== Small molecules in blood serum of healthy first-degree relatives of people with Crohn's disease (1 to 390 of 780) ==

Serum was collected from healthy parents, siblings and children of people with Crohn's disease, who were enrolled in a prospective cohort. The cohort was followed to learn which features come before the disease appears. The samples were profiled by untargeted liquid chromatography–tandem mass spectrometry, with compounds matched to a library of authentic standards.

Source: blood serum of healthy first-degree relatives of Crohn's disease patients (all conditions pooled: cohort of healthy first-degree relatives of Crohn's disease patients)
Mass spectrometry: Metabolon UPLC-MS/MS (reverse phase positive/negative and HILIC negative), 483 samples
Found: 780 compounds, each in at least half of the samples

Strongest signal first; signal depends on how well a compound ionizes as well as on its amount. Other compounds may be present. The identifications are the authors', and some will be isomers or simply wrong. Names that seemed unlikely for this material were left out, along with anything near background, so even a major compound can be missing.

Lactic acid; Proline; Oleic acid or Vaccenic acid; Palmitic acid; Valine: found in 476 of 483; Glutamine; Glucose; Azelaic acid: found in 482 of 483; Leucine; Stearic acid; Linoleic acid; Alanine; Phenylalanine; PC 16:0_18:2; Isoleucine; Threonic acid; PC 18:0_18:2 (tentative); Betaine; Arginine.
LPC 16:0; PC 16:0_18:1; Lysine; Carnitine; Choline; Threonine; SM 18:1;O2/24:1 or SM 18:2;O2/24:0 (tentative); Creatinine; PC 16:0_20:4; Urea; Tryptophan; Glutamic acid; PC 16:0_20:3 (tentative); SM 34:1;O2; Erythronic acid (tentative); Serine; PC 18:0_20:4; Creatine; Ornithine.
LPC 18:0; Methionine: found in 461 of 483; Glyceric acid; 2-Hydroxybutyric acid or 2-Hydroxyisobutyric acid; Asparagine; SM 18:1;O2/22:0 (tentative); Arachidonic acid; PC 18:0_18:1; CAR 2:0; PC 16:0_22:6; Uric acid; Stachydrine; Tyrosine; LPC 18:2; Myristic acid; SM 42:3;O2 (tentative); Palmitoleic acid; p-Cresol sulfate; Citrulline.
Glycine; 2-Hydroxy-3-methylbutyric acid; alpha-Tocopherol; SM 18:1;O2/22:1 or SM 18:2;O2/22:0 or SM 16:1;O2/24:1 (tentative); Glycerophosphocholine; LPC 18:1; Citric acid: found in 482 of 483; Sulfate (tentative); Succinic acid; SM 18:1;O2/24:0; 1,5-Anhydroglucitol; Taurine; trans-4-Hydroxyproline; 2-Oxoglutaric acid; SM 38:1;O2 (tentative); Sebacic acid; FA 18:3; Pyroglutamic acid; Aspartic acid.
SM 18:1;O2/23:0 (tentative); Cholesterol; PC 18:2_18:2: found in 482 of 483; SM 41:2;O2 (tentative); SM 18:1;O2/18:0; Suberic acid: found in 482 of 483; Pyruvic acid; 2-Aminobutyric acid; SM 18:2;O2/16:0 or SM 18:1;O2/16:1 (tentative); Histidine; 3-Methylhistidine; PC 18:0_22:6; Indoxyl sulfate; Docosahexaenoic acid; Nonanoic acid; SM 18:1;O2/14:0 or SM 16:1;O2/16:0 (tentative); Ketoleucine; 2,3-Dihydroxybutyric acid; Dimethylglycine.
FA 20:3; Lauric acid; Xanthine; LPC 20:4 (tentative); Phenol sulfate; Pentadecanoic acid; SM 39:1;O2 (tentative); MG 18:1; 3-Hydroxybutyric acid; PI 18:0_20:4; Undecanedioic acid: found in 477 of 483; PC 16:0_16:0; N6-Methyllysine; Fructose; Heptadecanoic acid; Dehydroepiandrosterone sulfate; ADMA or SDMA; SM 18:1;O2/18:1 or SM 18:2;O2/18:0; 3-Hydroxyisobutyric acid.
PE P-18:0/20:4 (tentative); 2-Hydroxypalmitic acid; 3-Methyl-2-oxovaleric acid; Lyxonic acid: found in 481 of 483; PC P-16:0/18:2 (tentative); Arabonic acid or Xylonic acid; Hypoxanthine; LPC 16:0 (tentative); PC 16:0_16:1 (tentative); 5-Aminovaleric acid betaine; SM 33:1;O2 (tentative); Oxalic acid: found in 482 of 483; PC 18:2_20:4 (tentative); myo-Inositol; Malic acid: found in 476 of 483; SM 18:0;O2/16:0 (tentative); Thioproline; FA 20:1; PE 18:0_18:2 (tentative).
Gluconic acid; N-Methylproline; Ethylmalonic acid; Pipecolic acid; PE 18:0_20:4; MG 16:0: found in 482 of 483; N-Acetylalanine; FA 22:5; SM 38:2;O2 (tentative); Deoxycarnitine; gamma-Tocopherol or beta-Tocopherol; Glutaric acid; PC P-16:0/20:4 (tentative); Hippuric acid; Homoarginine; MG 18:2; Ribonic acid; Bilirubin; N-Acetylserine.
2-Piperidone: found in 482 of 483; N,N,N-Trimethyl-alanylproline betaine: found in 482 of 483; Theobromine: found in 468 of 483; Capric acid; Hydroxyundecanedioic acid (tentative): found in 445 of 483; FA 20:2; Mannitol or Sorbitol; Uridine; LPC 16:1 (tentative); Trimethylamine N-oxide; gamma-Glu-Gln; SM 35:1;O2; FA 14:1; Arachidic acid; Aconitic acid; Glucuronic acid; FA 17:1; PE P-18:0/18:2 (tentative); Glycochenodeoxycholic acid.
3-Hydroxy-3-methylglutaric acid; Catechol sulfate; PC 18:1_22:6 (tentative); N,N-Dimethylalanine: found in 479 of 483; Mannose: found in 480 of 483; PC 16:0_18:0; Cysteine; Androsterone sulfate; beta-Alanine: found in 475 of 483; EPA; Mannonic acid (tentative); 3,4-Dihydroxybutyric acid; LPI 18:0; PE P-16:0/20:4 (tentative); Kynurenine; Phosphate; CAR 3:0; Retinol; 1-Methylhistidine: found in 465 of 483.
Gulonic acid (tentative): found in 474 of 483; PC P-16:0/18:1 (tentative); Hypaphorine: found in 480 of 483; Cystine: found in 481 of 483; N6,N6,N6-Trimethyllysine; Citraconic acid or Glutaconic acid; Methylmalonic acid; Hypotaurine; Indolelactic acid; Ascorbic acid 2-sulfate; PI 18:0_18:2; N6,N6-Dimethyllysine: found in 412 of 483; Pimelic acid: found in 443 of 483; Androstenediol disulfate; Gly-Val; SM 18:2;O2/24:2 (tentative); FA 22:4: found in 482 of 483; 2-Hydroxystearic acid: found in 482 of 483; 3-Aminoisobutyric acid.
2-Pyrrolidinone; Trigonelline; 3-Methyl-2-oxobutanoic acid; SM 37:1;O2 (tentative); Fructoselysine; Linoleoylcholine (tentative): found in 482 of 483; Pro-Hyp: found in 482 of 483; Phenylacetylglutamine; Caprylic acid; Palmitoylcholine: found in 482 of 483; 2-Oxoglutaramic acid (tentative); LPI 20:4 (tentative); 4-Hydroxyphenyllactic acid; LacCer 18:1;O2/16:0; LPA 18:2 (tentative); PC P-16:0/16:0 (tentative); S-Methylcysteine sulfoxide; Pseudouridine; Butyric acid or Isobutyric acid.
Adipic acid: found in 445 of 483; 4-Vinylphenol sulfate; LPE 18:2 (tentative); Indole-3-propionic acid: found in 479 of 483; CAR 4:0; Ascorbic acid 3-sulfate (tentative); SM 40:3;O2 (tentative); LPE 18:0; Undecanoic acid; 4-Methylcatechol sulfate; Galactonic acid: found in 463 of 483; Pantothenic acid; FA 19:1; 2,6-Dihydroxybenzoic acid; Allantoin; PE 18:0_18:1; Fumaric acid; LPA 20:4; Maleic acid.
SM 36:0;O2 (tentative); LPC P-16:0 (tentative); 2-Keto-3-deoxygluconic acid; Ergothioneine; Piperine: found in 461 of 483; 3-Methylglutaconic acid; N1-Methyl-2-pyridone-5-carboxamide; CAR 10:1; PE 16:0_20:4 (tentative); SM 18:2;O2/23:1 (tentative): found in 482 of 483; Perfluorooctanesulfonic acid; N-Acetylthreonine; Acetylglycine; CAR 18:1; PC 14:0_16:0: found in 481 of 483; PE 16:0_18:2; Octadecenedioic acid; Methionine sulfoxide; HexCer 18:1;O2/16:0.
LPE 18:1; Salicylic acid; Epiandrosterone sulfate; CMPF; Pregnenediol sulfate (tentative); SM 39:2;O2 (tentative); Glycerophosphoethanolamine; Bilirubin (tentative): found in 482 of 483; LPI 18:2 (tentative); PC 14:0_20:4 (tentative); 12-HETE; LPE 16:0; DG 18:1_18:2: found in 481 of 483; LPI 18:1; LPE 20:4 (tentative); Arachidonoylcholine: found in 482 of 483; Oleoylcholine: found in 482 of 483; Tartronic acid: found in 482 of 483; PE 16:0_18:1.
Arabitol or Xylitol; Stearoylcholine (tentative): found in 482 of 483; Nonadecanoic acid; Sarcosine: found in 480 of 483; CAR 8:0; Orotic acid; Carotene diol; SM 18:0;O2/22:0 (tentative); Caproic acid; FA 11:1; SM 43:1;O2 (tentative): found in 481 of 483; Pentonic acid (tentative); FA 16:2; PI 16:0_20:4 (tentative); PE 16:0_22:6 (tentative); Cer 18:1;O2/16:0; LPI 16:0; CAR 16:0; SM 18:2;O2/18:1 (tentative).
2-Oxobutanoic acid: found in 408 of 483; Quinic acid: found in 420 of 483; Cer 42:3;O2 (tentative); Caffeine: found in 363 of 483; beta-Cryptoxanthin; Serotonin; LPC 18:3 (tentative); PE P-18:0/18:1; gamma-Glu-Gly; Glycocholic acid; Heptanoic acid; Dihydrouridine; Homostachydrine (tentative); PE P-16:0/18:1 (tentative); PE P-16:0/18:2 (tentative); FA 10:1 (tentative); SM 38:0;O2 (tentative); PI 16:0_18:1 (tentative); Glycocholenic acid sulfate (tentative).
CAR 18:2 (tentative); Dodecanedioic acid; PI 18:0_18:1 (tentative): found in 481 of 483; SM 32:2;O2 (tentative); 2,3-Dihydroxy-5-methylthio-4-pentenoic acid (tentative); N-Acetylglucosamine or N-Acetylgalactosamine; LPE 18:0 (tentative); Phenylpyruvic acid; 2-Oxooctanoic acid; FA 14:2 (tentative); Pregnenetriol disulfate (tentative); CAR 5:0; CAR 12:1: found in 472 of 483; Glycerol; PE 18:0_22:6 (tentative); Hydroxy-CMPF (tentative); S1P; CAR 10:0: found in 479 of 483; MG 16:1 (tentative): found in 480 of 483.
Androstenediol monosulfate; PC 18:2_18:3 (tentative): found in 464 of 483; FA 12:1: found in 482 of 483; Ascorbic acid: found in 349 of 483; 7alpha-Hydroxy-3-oxo-4-cholestenoic acid; 3-Hydroxystachydrine (tentative): found in 420 of 483; LacCer 18:1;O2/24:1 (tentative); 4-Pyridoxic acid; Isocitric acid: found in 480 of 483; Sulfolithocholylglycine (tentative): found in 481 of 483; FA 22:1; Cer 18:2;O2/22:0 (tentative): found in 469 of 483; 16alpha-Hydroxy-DHEA 3-sulfate: found in 480 of 483; 8-Hydroxyoctanoic acid: found in 453 of 483; Pregnenetriol sulfate (tentative); LPA 16:0; Fibrinopeptide B (1-11) (tentative): found in 481 of 483; N-Acetylisoputreanine; CAR 14:1 (tentative).
2,3-Dihydroxyisovaleric acid: found in 482 of 483; Cer 38:1;O2 (tentative): found in 460 of 483; Taurochenodeoxycholic acid: found in 482 of 483; Isovaleric acid; FA 12:1 (tentative); 5-Methylthioribose (tentative); PI 16:0_18:2: found in 459 of 483; 3beta,7alpha-Dihydroxy-5-cholestenoic acid: found in 482 of 483; 2-Hydroxyadipic acid: found in 458 of 483; CAR 12:0; 4-Acetamidobutanoic acid; 3-Hydroxyadipic acid: found in 472 of 483; 3-Methylxanthine: found in 469 of 483; Stearidonic acid; Urocanic acid; MG 14:0: found in 479 of 483; DG 18:2_18:2 (tentative): found in 450 of 483; Indole-3-carboxaldehyde; LPE P-18:0 (tentative).
N-Acetyltaurine; N-Acetylaspartic acid: found in 482 of 483; 5-Acetylamino-6-amino-3-methyluracil: found in 402 of 483; Indole-3-acetic acid; 3-Hydroxyisovaleric acid; gamma-Glu-Lys; Erythritol: found in 470 of 483; MG 17:0: found in 459 of 483; Methylsuccinic acid; 13-HODE or 9-HODE.

Lactic acid, free amino acids such as proline, valine, glutamine and leucine, long-chain fatty acids and glucose lead the list. Phosphatidylcholines and sphingomyelins are also prominent, as expected for circulating lipoproteins. Host–microbe co-metabolites such as p-cresol sulfate and indoxyl sulfate are detected, which reflects how gut bacteria contribute to the blood metabolome.